**Levodopa**

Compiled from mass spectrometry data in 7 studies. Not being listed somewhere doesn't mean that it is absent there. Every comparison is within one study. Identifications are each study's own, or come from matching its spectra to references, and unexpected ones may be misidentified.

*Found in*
- taproot (Beta vulgaris); 1 study
- head (Drosophila melanogaster); 1 study
- cerebrospinal fluid (Homo sapiens); 1 study
- midgut (Sesamia inferens); 1 study
- pupa (Telenomus remus); 1 study

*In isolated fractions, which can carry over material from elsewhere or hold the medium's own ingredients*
- neurovascular unit-on-a-chip, culture medium (Homo sapiens); 1 study
- root, root exudates (Musa acuminata); 1 study

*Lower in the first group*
- 2 °C vs 26 °C for 4 h — pupae of the egg parasitoid Telenomus remus dissected from Spodoptera frugiperda host eggs — 1.8× (n=6)